# PC O-42:3

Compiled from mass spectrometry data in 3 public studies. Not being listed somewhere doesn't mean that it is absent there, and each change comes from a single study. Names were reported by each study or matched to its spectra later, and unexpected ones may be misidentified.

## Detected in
  blood plasma (Macaca fascicularis with Plasmodium knowlesi)	1 study
  bone marrow plasma (Macaca fascicularis with Plasmodium knowlesi)	1 study
  ovary (Mytilus edulis)	1 study
  testis (Mytilus edulis)	1 study
  blood plasma (Rattus norvegicus)	1 study

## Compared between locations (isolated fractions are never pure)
  ovary vs testis, in Mytilus edulis: 4.9-fold higher (n=43)